Title: Tufted vetch (Vicia cracca) leaf versus fine-root chemistry in a grassland experiment

Tufted vetch (Vicia cracca) is a climbing perennial legume that forms nitrogen-fixing root nodules. Leaves and washed fine roots were harvested at peak biomass from plots of the Jena Experiment, which differ in sown plant species richness, and the plots are combined. Extracts were analysed by untargeted reversed-phase LC-MS in positive mode, and compound names are putative annotations from fragmentation spectra.

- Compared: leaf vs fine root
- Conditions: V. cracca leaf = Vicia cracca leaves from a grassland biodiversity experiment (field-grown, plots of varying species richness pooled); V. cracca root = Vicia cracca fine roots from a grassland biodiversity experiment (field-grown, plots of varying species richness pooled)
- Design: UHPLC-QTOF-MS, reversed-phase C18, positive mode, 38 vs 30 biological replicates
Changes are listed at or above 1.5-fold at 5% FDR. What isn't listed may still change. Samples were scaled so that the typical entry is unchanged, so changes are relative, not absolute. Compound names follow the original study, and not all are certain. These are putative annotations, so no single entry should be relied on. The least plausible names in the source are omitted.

Of 67 compounds compared, 9 were higher and 4 lower in “V. cracca leaf” than in “V. cracca root”.

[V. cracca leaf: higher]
Kaempferol 3-O-rutinoside: 14x, 38/38 agree; LPC 18:3: 11x, 38/38 agree; LPE 18:3: 10x, 38/38 agree; p-Coumaroylputrescine: 10x, 29/29 agree; Roseoside: 6.6x, 37/38 agree; Ferulic acid: 6.4x, 37/37 agree; Tyrosine: 5.9x, 38/38 agree; Gallic acid: 3.5x, 37/37 agree; 3-O-Feruloylquinic acid: 2.5x, 29/31 agree.

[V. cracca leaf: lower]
Soyasaponin I: 350x, 4/4 agree; Tyr-Tyr: 23x, 32/32 agree; gamma-Glu-Phe: 7.6x, 12/12 agree; Vanillic acid: 4.9x, 38/38 agree.

Fine roots hold much more of the triterpene saponin soyasaponin I, a compound class common in legume roots, and more of the dipeptides Tyr-Tyr and gamma-Glu-Phe. Leaves are richer in kaempferol 3-O-rutinoside and in linolenic-acid lysophospholipids (LPC 18:3 and LPE 18:3). p-Coumaroylputrescine and ferulic acid are also higher in leaves.